== Arg-Asp ==

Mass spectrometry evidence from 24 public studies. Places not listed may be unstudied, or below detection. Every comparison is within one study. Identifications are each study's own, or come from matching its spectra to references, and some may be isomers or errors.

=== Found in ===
feces (Homo sapiens) — 4 studies
liver (Mus musculus) — 3 studies
fruiting body (Auricularia heimuer) — 1 study
midgut (Bombyx mori) — 1 study
mycelium (Fusarium oxysporum) — 1 study
cecal contents (Gallus gallus) — 1 study
stomach (Homo sapiens) — 1 study
A549 cells (Homo sapiens) — 1 study
A549 cells (Homo sapiens with Alphainfluenzavirus influenzae) — 1 study
feces (Mus musculus) — 1 study
feces (Mus musculus with Rhizopus microsporus) — 1 study
stomach (Mus musculus) — 1 study
colon contents (Mus musculus) — 1 study
liver (Rattus norvegicus) — 1 study
INS-1 cells (Rattus norvegicus) — 1 study
intestinal contents (Siniperca chuatsi) — 1 study
cultured cells (Streptomyces virginiae) — 1 study

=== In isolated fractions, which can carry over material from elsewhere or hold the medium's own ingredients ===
cultured cells, culture medium (Enterococcus faecium) — 1 study
culture medium (Escherichia coli) — 1 study
cultured cells, culture medium (Lacticaseibacillus rhamnosus) — 1 study
cultured cells, culture medium (Limosilactobacillus fermentum) — 1 study
cultured cells, culture medium (Rhizopus microsporus) — 1 study
synthetic bacterial community culture, culture medium (microbial community) — 1 study

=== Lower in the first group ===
human A549 lung adenocarcinoma cells; influenza A H1N1 (WSN) infection vs mock: 1.9× (n=6)
conditioned MRS medium of Lacticaseibacillus rhamnosus M2b cultures; uric acid (6400 µmol/L, 48 h) vs MRS medium alone: 3.8× (n=6)